Title: 3-Acetylphenol sulfate

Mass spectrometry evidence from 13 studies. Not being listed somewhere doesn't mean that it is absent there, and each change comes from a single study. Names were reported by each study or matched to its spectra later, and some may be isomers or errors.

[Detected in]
* blood plasma (Homo sapiens); 5 studies
* blood serum (Homo sapiens); 4 studies
* urine (Homo sapiens); 3 studies
* blood serum (Mus musculus); 1 study
* blood serum (Rattus norvegicus); 1 study